# PS 18:0_18:2

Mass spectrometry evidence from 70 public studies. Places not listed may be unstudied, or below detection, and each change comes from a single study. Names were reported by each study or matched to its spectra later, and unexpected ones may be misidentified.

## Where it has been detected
• heart (Mus musculus) — 7 studies
• liver (Mus musculus) — 6 studies
• breast milk (Homo sapiens) — 3 studies
• MDA-MB-231 cells (Homo sapiens) — 2 studies
• gastrocnemius muscle (Mus musculus) — 2 studies
• colon (Mus musculus) — 2 studies
• skin (Mus musculus) — 2 studies
• milk (Sus scrofa) — 2 studies
• skin (Ahaetulla prasina) — 1 study
• liver (Aquarana catesbeiana) — 1 study
• wing (Bombyx mori) — 1 study
• milk (Bos grunniens) — 1 study
• milk (Bos taurus) — 1 study
• milk (Bubalus bubalis) — 1 study
• milk (Camelus bactrianus) — 1 study
• milk (Capra hircus) — 1 study
• milk (Equus asinus) — 1 study
• milk (Equus caballus) — 1 study
• HCT116 cells (Homo sapiens) — 1 study
• Ect1/E6E7 cells (Homo sapiens) — 1 study
• SiHa cells (Homo sapiens) — 1 study
• HCCLM3 cells (Homo sapiens) — 1 study
• iPSC-derived brain organoids (Homo sapiens) — 1 study
• colostrum (Homo sapiens) — 1 study
• colorectal tumor (Homo sapiens) — 1 study
• A549 cells (Homo sapiens) — 1 study
• NCI-H460 cells (Homo sapiens) — 1 study
• HEC-1-B cells (Homo sapiens) — 1 study
• left atrial appendage (Homo sapiens) — 1 study
• tear fluid (Homo sapiens) — 1 study
• breast (Homo sapiens) — 1 study
• urine (Homo sapiens) — 1 study
• skin (Homo sapiens) — 1 study
• patient-derived xenograft tumor (Homo sapiens with Mus musculus) — 1 study
• breast tumor (Homo sapiens) — 1 study
• leukocytes (Homo sapiens) — 1 study
• meningioma (Homo sapiens) — 1 study
• MCF-7 cells (Homo sapiens) — 1 study
• milk (Homo sapiens) — 1 study
• OVCAR-8 cells (Homo sapiens) — 1 study
• SW1990 cells (Homo sapiens) — 1 study
• pancreas (Homo sapiens) — 1 study
• lung (Mus musculus) — 1 study
• EO771 cells (Mus musculus) — 1 study
• tumor-associated macrophages (Mus musculus) — 1 study
• skin wound (Mus musculus) — 1 study
• inguinal white adipose tissue (Mus musculus) — 1 study
• tear fluid (Mus musculus) — 1 study
• MSIE cells (Mus musculus) — 1 study
• C2C12 cells (Mus musculus) — 1 study
• hepatocytes (Mus musculus) — 1 study
• colon contents (Mus musculus) — 1 study
• colon contents (Mus musculus with Toxoplasma gondii) — 1 study
• epididymal white adipose tissue (Mus musculus) — 1 study
• visceral white adipose tissue (Mus musculus) — 1 study
• placenta (Mus musculus) — 1 study
• kidney (Mus musculus) — 1 study
• embryonic fibroblasts (Mus musculus) — 1 study
• megakaryocytes (Mus musculus) — 1 study
• quadriceps muscle (Mus musculus) — 1 study
• milk (Ovis aries) — 1 study
• left ventricle (Papio anubis) — 1 study
• cardiomyocytes (Rattus norvegicus) — 1 study
• backfat (Sus scrofa) — 1 study
• heart (Sus scrofa) — 1 study
• liver (Sus scrofa) — 1 study
• larva (Tenebrio molitor) — 1 study

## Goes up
• human HCCLM3 hepatocellular carcinoma cells | RIOK1 knockout vs control | 1.8x (n=5)
• megakaryocytes from bone marrow of C57BL/6J mice | FSG67 vs DMSO vehicle, both 7 days with thrombopoietin | 3x (n=3)
• megakaryocytes from bone marrow of C57BL/6J mice | Triacsin C vs DMSO vehicle, both 7 days with thrombopoietin | 3.8x (n=3)

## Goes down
• breast tissue from women with hormone receptor-positive invasive breast cancer | tumour vs adjacent normal tissue, patients over 65 | 1.6x (n=9)
• SV40 large T-immortalized mouse embryonic fibroblasts | A769662 (8 h) vs DMSO | 1.7x (n=3)
• SV40 large T-immortalized mouse embryonic fibroblasts | A769662 plus erastin vs erastin alone (8 h) | 1.6x (n=3)
• human HCT116 colorectal cancer cells | ECI2 overexpression vs negative control vector | 2x (n=3)
• kidneys of 8-month-old female C57BL/6J mice | high-fat diet vs normal control chow | 1.7x (n=3)
• megakaryocytes from bone marrow of C57BL/6J mice | day 7 thrombopoietin culture vs freshly isolated day 0 | 3.8x (n=3)